## TG 18:2_34:3

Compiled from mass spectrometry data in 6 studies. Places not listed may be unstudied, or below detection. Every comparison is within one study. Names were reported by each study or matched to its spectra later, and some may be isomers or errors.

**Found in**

- N/TERT-1 cells (Homo sapiens) — 1 study
- 786-O xenograft tumor (Homo sapiens with Mus musculus) — 1 study
- blood serum (Homo sapiens) — 1 study
- blood plasma (Homo sapiens) — 1 study
- breast cancer cell lines (Homo sapiens) — 1 study
- EO771 cells (Mus musculus) — 1 study

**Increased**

- 6 months after COVID-19 hospitalization vs healthy controls, in EDTA blood plasma of adults: 1.5x (n=28)
- palmitoleic acid (5 µM, 2 days) vs DMSO, in mouse EO771 breast cancer cells: 15x (n=3)